Phaeodactylum tricornutum cell metabolites after 24 h at raised salinity (GC-MS)

Cultures of the marine diatom Phaeodactylum tricornutum in late exponential growth had their medium salinity raised from 35 to 60 PSU by adding NaCl-enriched artificial seawater. Control cultures received the same volume of normal-salinity medium. Cells were collected on filters 24 h later, and their intracellular metabolites were extracted, silylated and profiled by gas chromatography–mass spectrometry. Hyperosmotic stress makes algal cells accumulate compatible solutes, such as amino acids, sugars and polyols, to balance the outside medium.

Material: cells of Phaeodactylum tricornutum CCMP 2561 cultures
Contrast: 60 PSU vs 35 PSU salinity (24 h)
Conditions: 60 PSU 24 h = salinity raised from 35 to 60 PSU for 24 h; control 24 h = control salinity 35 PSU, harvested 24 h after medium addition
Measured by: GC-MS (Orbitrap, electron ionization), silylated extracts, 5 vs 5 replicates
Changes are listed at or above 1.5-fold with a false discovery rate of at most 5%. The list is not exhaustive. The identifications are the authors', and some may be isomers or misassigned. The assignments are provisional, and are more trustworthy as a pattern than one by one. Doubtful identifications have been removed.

Of 20 compounds tested, 7 were higher and 1 lower in “60 PSU 24 h” than in “control 24 h”.

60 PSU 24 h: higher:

| name | fold change | same direction in |
| --- | --- | --- |
| Asparagine | 8.8-fold | 5/5 |
| Ribose | 3.4-fold | 5/5 |
| Ornithine | 3-fold | 5/5 |
| Valine | 2.4-fold | 5/5 |
| Fructose | 2.2-fold | 5/5 |
| Putrescine | 2-fold | 5/5 |
| Adenosine | 1.8-fold | 4/5 |

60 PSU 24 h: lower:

| molecule | fold change | same direction in |
| --- | --- | --- |
| Citric acid | 1.6-fold | 5/5 |

The nitrogen-rich compounds asparagine and ornithine rise, along with putrescine, which is made from ornithine. Valine and the sugars ribose and fructose also increase. Citric acid falls.